== Metabolites detected in Diaporthe nobilis mycelium by positive-mode reverse-phase LC-MS ==

Diaporthe nobilis, a fungal pathogen responsible for postharvest rot of kiwifruit, was grown as mycelium in potato dextrose broth. Cultures were either untreated or exposed for 12 hours to 2% cell-free supernatant from the biocontrol bacterium Bacillus velezensis A4, which contains antifungal lipopeptides. Compounds named by untargeted LC-MS in positive ion mode are listed for both conditions together.

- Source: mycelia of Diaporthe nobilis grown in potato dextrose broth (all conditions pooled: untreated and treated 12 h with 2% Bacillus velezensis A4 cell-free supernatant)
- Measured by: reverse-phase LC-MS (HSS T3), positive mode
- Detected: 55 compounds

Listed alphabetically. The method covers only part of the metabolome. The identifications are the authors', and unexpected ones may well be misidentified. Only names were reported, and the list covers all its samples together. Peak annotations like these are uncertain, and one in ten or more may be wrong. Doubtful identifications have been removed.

13-HODE; 2-Phosphoglyceric acid; 5'-Methylthioadenosine; ADP; Arg-Leu; Asn-Pro; Asp-Ile; Asp-Leu; ATP; CAR 2:0; Cyclo(His-Pro); FMN; Fructose 1,6-bisphosphate; Fructose 6-phosphate; gamma-Glu-Leu; Glu-Leu; Glu-Phe; Glutamic acid; Glutathione disulfide; Gly-Leu; Glycerophosphocholine; Glycine; Guanine; His-Leu; Histidine; Hypoxanthine; Ile-Leu; Ile-Val; Inosine; Isocitric acid.
LPC 16:0; LPC 18:1; LPC 18:2; LPC 18:3; LPE 16:0; LPE 18:1; LPE 18:2; Lys-Leu; Lysine; NAD+; Nicotinic acid; Ornithine; Pantothenic acid; PC 16:0_18:3; PC 18:1_18:1; PC 18:1_18:3; PE 16:1_18:1; PE 18:1_18:3; Pro-Leu; Pro-Phe; Pro-Val; Riboflavin; S-Adenosylhomocysteine; Sphinganine; Trehalose.

Many entries are short dipeptides, often containing leucine, which likely reflect protein turnover or peptides taken up from the medium. Energy and redox cofactors (ATP, ADP, NAD+, FMN, riboflavin) appear alongside glycolytic sugar phosphates and trehalose, the main fungal storage disaccharide. Lysophospholipids and phospholipids carry mainly 16:0, 18:1, 18:2 and 18:3 chains, with 13-HODE as a linoleate oxidation product.